Targeted intracellular metabolites of the SAR11 subclade IIIa strain LSUCC0261 (Pelagibacterales)

SAR11 (order Pelagibacterales) are among the most abundant bacteria in aquatic environments. LSUCC0261 is a cultured isolate from subclade IIIa, a sister group to the freshwater LD12 clade, and was grown in an artificial seawater medium. Cells were collected by filtration at late exponential phase and extracted with cold organic solvent. A targeted triple-quadrupole method then quantified a fixed set of known metabolites against authentic standards.

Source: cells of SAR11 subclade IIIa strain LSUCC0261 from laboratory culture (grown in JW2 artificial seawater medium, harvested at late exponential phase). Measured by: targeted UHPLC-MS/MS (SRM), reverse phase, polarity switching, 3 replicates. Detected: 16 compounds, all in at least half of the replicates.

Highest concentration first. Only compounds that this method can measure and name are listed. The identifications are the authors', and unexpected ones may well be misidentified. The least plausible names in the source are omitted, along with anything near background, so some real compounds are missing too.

Citric acid; S-Adenosylmethionine; AMP; NAD+; NADP+; 5'-Methylthioadenosine; IMP; Adenine; Cytidine; N-Acetylglutamic acid; UMP; Ribose 5-phosphate; Guanosine; Glutamic acid; Deoxycytidine; 4-Methyl-5-thiazoleethanol.

Citric acid, the TCA-cycle entry intermediate, ranks highest, followed by a group of adenine-containing compounds: S-adenosylmethionine, AMP, NAD+ and NADP+. The methyl donor S-adenosylmethionine appears together with its breakdown product 5'-methylthioadenosine, and the thiamine precursor 4-methyl-5-thiazoleethanol is detected. The method only targets a predefined panel, so these ranks apply to that panel and do not describe the whole metabolome.